Title: Heat stress and the mouse liver metabolome (negative-mode LC-MS)

Kunming mice were held at 39 °C for 10 hours each day for 7 days and compared with mice kept at 22 °C, and both groups received saline by gavage. Repeated heat exposure of this kind raised serum liver-damage markers and caused loss of liver glycogen. Livers were collected after fasting and profiled by untargeted reverse-phase LC-MS/MS in negative ion mode.

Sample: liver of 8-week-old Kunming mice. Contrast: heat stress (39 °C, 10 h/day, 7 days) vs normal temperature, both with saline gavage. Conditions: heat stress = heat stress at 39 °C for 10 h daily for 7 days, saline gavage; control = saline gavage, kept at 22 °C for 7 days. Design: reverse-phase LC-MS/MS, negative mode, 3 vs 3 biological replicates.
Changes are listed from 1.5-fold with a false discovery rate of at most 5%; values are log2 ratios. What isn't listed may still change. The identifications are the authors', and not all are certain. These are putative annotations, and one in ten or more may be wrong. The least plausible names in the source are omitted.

Of 119 compounds tested, 2 were higher and 6 lower in “heat stress” than in “control”.

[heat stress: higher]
- 4-Hydroxybenzoic acid; +2.5
- Glucose 6-phosphate; +2.0

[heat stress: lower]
- NADH; -2.5
- Glutathione disulfide; -2.0
- 3-Phosphoglyceric acid; -1.9
- N-Acetylglutamic acid; -1.8
- GDP-mannose; -1.5
- S-Adenosylhomocysteine; -1.0

Livers from heat-stressed mice had less glutathione disulfide, NADH and 3-phosphoglyceric acid, and more glucose 6-phosphate. Many of these are labile redox cofactors and phosphorylated intermediates, whose measured levels are sensitive to how quickly tissue is frozen. The rise in glucose 6-phosphate fits the glycogen breakdown seen in heat-stressed liver.